PC P-16:0_22:6

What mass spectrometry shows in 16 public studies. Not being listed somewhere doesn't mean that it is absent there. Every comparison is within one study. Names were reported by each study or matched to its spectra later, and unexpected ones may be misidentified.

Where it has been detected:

* blood serum (Homo sapiens); 3 studies
* blood plasma (Homo sapiens); 2 studies
* liver (Eleutheronema tetradactylum); 1 study
* HEK293T cells (Homo sapiens); 1 study
* hepatopancreas (Macrobrachium rosenbergii); 1 study
* sperm (Mus musculus); 1 study
* frontal lobe (Mus musculus); 1 study
* macrophages (Mus musculus); 1 study
* heart (Mus musculus); 1 study
* left ventricle (Papio anubis); 1 study
* left ventricle (Rattus norvegicus); 1 study
* cardiomyocytes (Rattus norvegicus); 1 study
* intestine (Seriola dumerili); 1 study

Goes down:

* human blood plasma | rheumatoid arthritis not responding to treatment vs healthy | 1.7-fold (n=10)